== Belgian endive chicons of variety Symphonie: four versus two weeks of forcing at 16 °C ==

Roots of the Belgian endive (Cichorium intybus) variety Symphonie were forced in darkness at 16 °C for either four or two weeks. Forcing was started on different dates so that all chicons were harvested on the same day, and the inner leaves were then extracted in mildly acidified water. Chicory bitterness comes from sesquiterpene lactones that occur free, as 15-glycosides, or as 15-oxalyl esters.

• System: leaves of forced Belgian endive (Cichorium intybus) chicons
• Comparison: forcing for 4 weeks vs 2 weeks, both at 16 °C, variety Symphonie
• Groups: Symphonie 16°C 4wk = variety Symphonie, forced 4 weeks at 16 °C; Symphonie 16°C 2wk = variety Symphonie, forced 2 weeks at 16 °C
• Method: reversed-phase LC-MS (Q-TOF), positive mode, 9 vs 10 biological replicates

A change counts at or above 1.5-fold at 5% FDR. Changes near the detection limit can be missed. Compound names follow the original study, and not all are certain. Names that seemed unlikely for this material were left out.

Of 16 compounds tested, 4 were higher and 3 lower in “Symphonie 16°C 4wk” than in “Symphonie 16°C 2wk”.

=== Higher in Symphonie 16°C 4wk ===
1,3-Dicaffeoylquinic acid: 4.2×, 9/9 agree; 8-Deoxylactucin 15-glycoside: 2.3×, 8/9 agree; 11,13-Dihydrolactucin 15-glycoside: 2.3×, 9/9 agree; 11,13-Dihydro-8-deoxylactucin 15-glycoside: 1.9×, 8/9 agree.

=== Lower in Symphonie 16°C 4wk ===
Tryptophan: 2.6×, 9/9 agree; 11,13-Dihydrolactucopicrin 15-oxalate: 1.9×, 8/9 agree; Chlorogenic acid: 1.8×, 9/9 agree.

After longer forcing, three sesquiterpene lactone 15-glycosides rise, as does a dicaffeoylquinic acid of tentative isomer. Tryptophan, chlorogenic acid and the oxalate ester of 11,13-dihydrolactucopicrin fall. Because start dates differed, longer forcing also means a different period of root handling before forcing.